**LPG 18:2**

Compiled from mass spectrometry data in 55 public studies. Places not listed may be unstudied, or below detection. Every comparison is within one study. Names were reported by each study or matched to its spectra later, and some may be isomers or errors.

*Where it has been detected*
* heart (Mus musculus) | 5 studies
* blood plasma (Homo sapiens) | 4 studies
* blood serum (Mus musculus) | 4 studies
* liver (Mus musculus) | 4 studies
* feces (Mus musculus) | 2 studies
* skeletal muscle (Mus musculus) | 2 studies
* fruiting body (Auricularia heimuer) | 1 study
* whole organism (Bombyx mori) | 1 study
* seed (Camellia weiningensis) | 1 study
* cultured cells (Candida albicans) | 1 study
* inflorescence (Cannabis sativa) | 1 study
* rumen fluid (Capra hircus) | 1 study
* leaf (Chimonobambusa quadrangularis) | 1 study
* cultured cells (Chlorella) | 1 study
* root (Cucurbita pepo) | 1 study
* head (Drosophila melanogaster) | 1 study
* whole body (Drosophila melanogaster) | 1 study
* hepatopancreas (Eriocheir sinensis) | 1 study
* intestinal contents (Gallus gallus) | 1 study
* tuber (Gastrodia elata with Heyndrickxia coagulans) | 1 study
* heart left ventricle (Homo sapiens) | 1 study
* colon (Homo sapiens) | 1 study
* feces (Homo sapiens) | 1 study
* Ramos cells (Homo sapiens) | 1 study
* saliva (Homo sapiens) | 1 study
* blood serum (Homo sapiens) | 1 study
* breast cancer cell lines (Homo sapiens) | 1 study
* shoot (Lavandula angustifolia) | 1 study
* gastrocnemius muscle (Mus musculus) | 1 study
* colon (Mus musculus) | 1 study
* skin wound (Mus musculus) | 1 study
* blood plasma (Mus musculus) | 1 study
* epididymal white adipose tissue (Mus musculus) | 1 study
* visceral white adipose tissue (Mus musculus) | 1 study
* brown adipose tissue (Mus musculus) | 1 study
* leaf (Nicotiana tabacum with Bacillus velezensis) | 1 study
* leaf (Nicotiana tabacum) | 1 study
* seedling (Oryza sativa) | 1 study
* cecal content (Rattus norvegicus) | 1 study
* blood serum (Rattus norvegicus) | 1 study
* flower (Salix songarica) | 1 study
* leaf (Salix songarica) | 1 study
* shoot (Secale cereale) | 1 study
* heart (Sus scrofa) | 1 study
* larva (Tenebrio molitor) | 1 study
* hindgut (microbial community with Bombus terrestris) | 1 study

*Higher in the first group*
* intratracheal LPS (8 h) vs saline [serum of male C57BL/6 mice]: 1.9-fold (n=5)
* high sugar diet (7 days) vs control diet, both refed with glucose [heads of adult male Drosophila melanogaster (w1118CS)]: 1.6-fold (n=5)
* 2-h nighttime restricted feeding vs ad libitum regular diet [liver of young male C57BL/6J mice]: 2.4-fold (n=5)
* 30% cellulose fiber diet vs regular diet [liver of young male C57BL/6J mice]: 2.1-fold (n=5)
* modified 30% cellulose fiber diet vs regular diet [liver of young male C57BL/6J mice]: 1.9-fold (n=5)

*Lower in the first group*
* high-fat diet vs standard diet, wild type [blood serum of adult male C57BL/6J mice]: 1.9-fold (n=4)
* two-hit HFpEF (high-fat diet + L-NAME) vs control [heart tissue of mice]: 1.9-fold (n=3)
* high-fat diet vs standard diet, wild type [liver of adult male C57BL/6J mice]: 2.4-fold (n=5)
* early-stage lung adenocarcinoma tumour vs paired normal adjacent tissue [resected lung tissue from patients with early-stage lung adenocarcinoma]: 2.2-fold (n=65)
* hydrogen-rich water vs water (1 day) [roots of Cucurbita pepo cv. Xinhu 105 seedlings]: 1.7-fold (n=3)
* Rhein hydrogel vs vehicle [biofilm-infected diabetic skin wound tissue of C57BL/6J mice]: 2-fold (n=3)